**Metabolites of the embryonic day 15 mouse lens**

Whole lenses were collected from wild-type C57BL/6J mouse embryos at embryonic day 15, when secondary fiber cells are forming around the primary fibers that already fill the lens. Lenses were pooled by tissue mass, and small molecules were profiled by untargeted liquid chromatography–tandem mass spectrometry. The work belongs to a developmental study of lens fiber differentiation, in which autophagy and organelle removal are central.

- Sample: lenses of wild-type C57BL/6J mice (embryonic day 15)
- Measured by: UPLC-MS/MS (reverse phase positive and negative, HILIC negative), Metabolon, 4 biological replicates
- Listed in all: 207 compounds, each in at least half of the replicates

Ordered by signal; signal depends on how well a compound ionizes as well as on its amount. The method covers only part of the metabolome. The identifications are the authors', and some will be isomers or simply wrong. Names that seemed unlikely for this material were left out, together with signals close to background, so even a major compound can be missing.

metabolite	seen in
Phosphocholine	4/4
Glutamic acid	4/4
Betaine	4/4
Proline	4/4
Carnitine	4/4
Glycerophosphocholine	4/4
PC 16:0_18:1	4/4
Alanine	4/4
Creatine	4/4
Malic acid	4/4
MG 16:0	4/4
Lactic acid	4/4
Threonine	4/4
Taurine	4/4
PC 16:0_16:1	4/4
Glutamine	4/4
Methionine	4/4
PC 16:0_16:0	4/4
Lysine	4/4
Threonic acid	4/4
Aspartic acid	4/4
Pipecolic acid	4/4
Arginine	4/4
CAR 2:0	4/4
Hydroxyproline	4/4
Phenylalanine	4/4
Leucine	4/4
PE 18:1_18:1	4/4
Spermidine	4/4
Succinic acid	4/4
Valine	4/4
2-Oxoglutaric acid	4/4
PC 14:0_16:0	4/4
Isoleucine	4/4
5-Aminovaleric acid betaine	4/4
Gulonic acid	4/4
Glycerophosphoethanolamine	4/4
Tryptophan	4/4
Pantothenic acid	4/4
myo-Inositol	4/4
PE 16:0_18:1	4/4
Asparagine	4/4
Serine	4/4
Tyrosine	4/4
Glutathione	4/4
PE 18:0_20:4	4/4
PE 18:0_18:1	4/4
N-Acetylserine	4/4
2-Hydroxyglutaric acid	4/4
PE P-16:0/18:1	4/4
Homoarginine	4/4
PE P-18:0/18:2	4/4
N-Acetylaspartic acid	4/4
UTP	4/4
Arabonic acid or Xylonic acid	4/4
Histidine	4/4
Hypotaurine	4/4
CAR 4:0	4/4
N6-Methyllysine	4/4
AMP	4/4
PI 18:0_20:4	4/4
Mannitol or Sorbitol	4/4
Phosphoethanolamine	4/4
PE P-16:0/20:4	4/4
Nicotinamide	4/4
PC 16:0_18:0	4/4
Deoxycarnitine	4/4
Mannonic acid	4/4
Fumaric acid	4/4
UDP	4/4
PE 18:0_22:6	4/4
Orotidine	4/4
PE 18:1_22:6	4/4
PE 18:1_18:2	4/4
3-Phosphoglyceric acid	4/4
Ornithine	4/4
PS 18:0_18:1	4/4
Glycine	4/4
Ribonic acid	4/4
Putrescine	4/4
Phosphocreatine	4/4
beta-Citrylglutamic acid	4/4
Glycerol 3-phosphate	4/4
PE P-18:0/20:4	4/4
N6,N6-Dimethyllysine	4/4
PE 16:0_22:6	4/4
UDP-N-acetylglucosamine or UDP-N-acetylgalactosamine	4/4
Ascorbic acid	4/4
PE 16:0_20:4	4/4
NAD+	4/4
Glutathione disulfide	4/4
Thioproline	4/4
UDP-glucose	4/4
CTP	4/4
Galactonic acid	4/4
Glycerophosphoglycerol	4/4
N-Acetylalanine	4/4
CAR 3:0	4/4
ATP	4/4
Kynurenine	4/4
N6,N6,N6-Trimethyllysine	4/4
2-Aminoadipic acid	4/4
ADP	4/4
Allantoin	4/4
5'-Methylthioadenosine	4/4
PE P-18:0/18:1	4/4
1-Methylhistidine	4/4
PE P-16:0/18:2	4/4
N5-Acetylornithine	4/4
PS 16:0_18:1	4/4
Cysteine	4/4
GTP	4/4
beta-Alanine	4/4
Dimethylglycine	4/4
CDP	4/4
gamma-Glu-Glu	4/4
Phosphoenolpyruvic acid	4/4
3-Ureidopropionic acid	4/4
GDP	4/4
CAR 18:1	4/4
Pyruvic acid	4/4
CAR 4:0;OH	4/4
PC 18:2_20:4	4/4
CMP	4/4
Aconitic acid	4/4
PC 18:1_22:6	4/4
Cer 18:1;O2/16:0	4/4
Urocanic acid	4/4
PS 18:0_20:4	4/4
UMP	4/4
HexCer 18:1;O2/16:0	4/4
UDP-galactose	4/4
Cystathionine	4/4
UDP-glucuronic acid	4/4
CAR 16:1	4/4
CAR 16:0	4/4
Methyl phosphate	4/4
3-Hydroxybutyric acid	3/4
Guanine	4/4
CAR 6:0;OH	4/4
PC 14:0_20:4	4/4
2-O-Methylascorbic acid	4/4
PE 16:0_16:0	4/4
N-Acetylmethionine	4/4
N-Acetylthreonine	4/4
N-Acetyltaurine	4/4
Pseudouridine	4/4
CDP-ethanolamine	4/4
N-Methylalanine	3/4
Dihydroorotic acid	4/4
Argininosuccinic acid	4/4
N-Acetylglutamic acid	4/4
Ergothioneine	4/4
GMP	4/4
Homocitrulline	3/4
2,4-Dihydroxybutanoic acid	2/4
2,3-Dihydroxy-5-methylthio-4-pentenoic acid	4/4
N-Acetylputrescine	4/4
Ophthalmic acid	4/4
CAR 5:0	4/4
3-Hydroxyisovalerylcarnitine	4/4
Arachidonic acid	4/4
Hydroxyasparagine	4/4
Deoxyuridine	4/4
1-Carboxyethylvaline	4/4
4-Hydroxyphenyllactic acid	4/4
PE 18:2_20:4	3/4
Sedoheptulose 7-phosphate	4/4
Sedoheptulose	3/4
CAR 6:0	4/4
N-Acetylaspartylglutamic acid	4/4
CDP-choline	4/4
1-Carboxyethylphenylalanine	4/4
S-(1,2-Dicarboxyethyl)glutathione	4/4
LPS 18:1	4/4
Heme	3/4
CAR 14:0	3/4
LPC 18:1	2/4
3-Methylhistidine	4/4
Galactosylhydroxylysine	4/4
Deoxycytidine	4/4
4-Hydroxynonenal glutathione	3/4
Stearoyl ethanolamide	3/4
CAR 18:0	3/4
Galactitol	2/4
ADP-ribose	3/4
Pyrraline	4/4
1-Carboxyethylleucine	4/4
Leu-Ala	2/4
Palmitoylethanolamide	3/4
LPE 18:1	3/4
CoA-glutathione	4/4
CAR 18:2	2/4
C-Glycosyltryptophan	4/4
S-Adenosylhomocysteine	3/4
CAR 14:1	2/4
Nicotinamide N-oxide	3/4
N-Acetylglutamine	3/4
Guanidinoethyl sulfonate	2/4
Cytidine	2/4
N-Monomethylarginine	2/4
LPI 20:4	2/4
Dihydrouridine	2/4
Succinylcarnitine	2/4
Coenzyme A	2/4
1-Carboxyethyltyrosine	2/4
1-Carboxyethylisoleucine	2/4

Choline derivatives, amino acids and carnitine lead the list: phosphocholine, glutamate, betaine, proline, carnitine and glycerophosphocholine. Several organic osmolytes, including betaine, glycerophosphocholine, taurine and myo-inositol, are among the more intense signals, which fits the lens's reliance on osmotic regulation. Glutathione is also detected.